== SQDG 34:3 ==

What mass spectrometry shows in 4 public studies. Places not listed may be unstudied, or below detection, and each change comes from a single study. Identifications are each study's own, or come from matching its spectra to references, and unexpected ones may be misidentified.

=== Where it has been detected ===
- seedling (Arabidopsis thaliana) | 1 study
- cultured cells (Gephyrocapsa oceanica) | 1 study
- leaf (Solanum lycopersicum) | 1 study
- ocean water column (microbial community) | 1 study

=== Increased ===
- ahp2,3,5 triple mutant vs wild type, without NaCl — whole 11-day-old Arabidopsis thaliana seedlings grown on agar plates — 1.5x (n=5)